# FA 14:2

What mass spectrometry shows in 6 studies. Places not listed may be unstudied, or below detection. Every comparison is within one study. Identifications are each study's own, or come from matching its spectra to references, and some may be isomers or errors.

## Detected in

- blood plasma (Homo sapiens); 2 studies
- liver (Mus musculus); 2 studies
- epididymal white adipose tissue (Mus musculus); 1 study
- skeletal muscle (Mus musculus); 1 study
- blood serum (Mus musculus); 1 study
- visceral white adipose tissue (Mus musculus); 1 study
- blood serum (Rattus norvegicus); 1 study
- heart (Sus scrofa); 1 study

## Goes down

- high-fat diet vs standard diet, wild type — liver of adult male C57BL/6J mice — 1.8× (n=5)
- high-fat diet vs standard diet, NQO1 transgenic — liver of adult male C57BL/6J mice — 1.7× (n=5)